**Polar metabolites across growth phase, antimony exposure and life stage in Leishmania lainsoni**

Leishmania lainsoni promastigotes and axenic amastigotes carrying an EGFP reporter were compared while proliferating in exponential phase, after entering stationary phase, and after 48 h under potassium antimonyl tartrate. This trivalent antimony compound is the active form of antimonial drugs and was used at about ten times its promastigote IC50 to induce a non-dividing, quiescent state. Stationary phase is a second route to quiescence, through nutrient depletion and waste build-up. Equal cell numbers were extracted for each condition, and the two stages were grown in different media at different pH and temperature.

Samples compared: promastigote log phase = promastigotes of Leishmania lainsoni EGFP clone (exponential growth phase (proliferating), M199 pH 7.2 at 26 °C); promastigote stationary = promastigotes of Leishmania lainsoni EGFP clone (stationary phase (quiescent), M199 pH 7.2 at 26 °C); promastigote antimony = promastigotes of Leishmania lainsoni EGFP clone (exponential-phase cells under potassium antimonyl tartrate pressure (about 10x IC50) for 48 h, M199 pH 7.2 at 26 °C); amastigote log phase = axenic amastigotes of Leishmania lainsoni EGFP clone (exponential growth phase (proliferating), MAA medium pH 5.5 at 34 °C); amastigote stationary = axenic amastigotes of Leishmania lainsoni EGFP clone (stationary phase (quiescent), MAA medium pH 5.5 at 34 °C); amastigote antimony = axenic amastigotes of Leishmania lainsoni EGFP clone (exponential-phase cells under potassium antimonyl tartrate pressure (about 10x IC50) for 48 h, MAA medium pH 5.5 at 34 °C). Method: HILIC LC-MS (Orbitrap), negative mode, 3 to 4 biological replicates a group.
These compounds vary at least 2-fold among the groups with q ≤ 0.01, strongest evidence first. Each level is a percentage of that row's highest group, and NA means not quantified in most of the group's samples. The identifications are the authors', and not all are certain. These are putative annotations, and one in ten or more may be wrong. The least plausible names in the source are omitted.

Glucose: promastigote log phase = 8, promastigote stationary = 2, promastigote antimony = 3, amastigote log phase = 99, amastigote stationary = 6, amastigote antimony = 100; Taurine: promastigote log phase = 98, promastigote stationary = 21, promastigote antimony = 37, amastigote log phase = 100, amastigote stationary = 7, amastigote antimony = 14; Ribose 5-phosphate: promastigote log phase = 25, promastigote stationary = 7, promastigote antimony = 10, amastigote log phase = 16, amastigote stationary = 8, amastigote antimony = 100; Allantoin: promastigote log phase = 100, promastigote stationary = 24, promastigote antimony = 25, amastigote log phase = 59, amastigote stationary = 19, amastigote antimony = 21; UMP: promastigote log phase = 100, promastigote stationary = 8, promastigote antimony = 12, amastigote log phase = 90, amastigote stationary = 39, amastigote antimony = 16; Aspartic acid: promastigote log phase = 55, promastigote stationary = 37, promastigote antimony = 34, amastigote log phase = 100, amastigote stationary = 20, amastigote antimony = 53; Glycerol 3-phosphate: promastigote log phase = 100, promastigote stationary = 10, promastigote antimony = 9, amastigote log phase = 23, amastigote stationary = 37, amastigote antimony = 15; Phosphate: promastigote log phase = 100, promastigote stationary = 38, promastigote antimony = 26, amastigote log phase = 43, amastigote stationary = 48, amastigote antimony = 39.

UMP, glycerol 3-phosphate, allantoin and phosphate all peak in proliferating promastigotes and are lower in both quiescent promastigote conditions. Glucose is high only in proliferating and antimony-treated amastigotes, whose medium is supplemented with glucose, and it is low in stationary amastigotes. Ribose 5-phosphate peaks sharply in antimony-treated amastigotes.